== Total fatty acid composition of metastatic triple-negative breast cancer xenograft fragments on the chick chorioallantoic membrane: day 7 versus day 2 ==

Fragments of a human metastatic triple-negative breast cancer, first grown as a patient-derived xenograft in immunodeficient mice, were engrafted fresh onto the chorioallantoic membrane of fertilized chicken eggs. There they are supplied with lipids through the embryo's circulation, which are derived mainly from yolk. Lipid extracts taken at day 2 and day 7 after engraftment were saponified to release all esterified fatty acids, and each fatty acid was expressed relative to the total fatty acid signal of its sample.

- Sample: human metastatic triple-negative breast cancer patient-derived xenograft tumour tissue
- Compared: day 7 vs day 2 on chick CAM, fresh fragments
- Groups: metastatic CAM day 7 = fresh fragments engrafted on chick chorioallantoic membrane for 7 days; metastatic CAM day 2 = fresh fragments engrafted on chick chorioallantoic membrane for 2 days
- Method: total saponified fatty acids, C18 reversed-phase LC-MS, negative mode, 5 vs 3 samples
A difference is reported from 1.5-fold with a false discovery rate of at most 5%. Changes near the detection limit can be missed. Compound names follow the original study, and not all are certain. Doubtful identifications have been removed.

Of 22 compounds tested, 1 was higher and none lower in “metastatic CAM day 7” than in “metastatic CAM day 2”.

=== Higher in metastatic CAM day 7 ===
Molecule	Fold change	Consistent replicates	q
Hexacosanoic acid	4.2×	5/5	0.03

Hexacosanoic acid (C26:0) rises; it is a very-long-chain saturated fatty acid made by stepwise elongation and normally broken down in peroxisomes. Because the values are proportions of total fatty acids, a rise means a larger share of the fatty acid pool and not necessarily a larger absolute amount. Engrafted fragments can carry some chick membrane tissue, which may contribute to the measured fatty acids.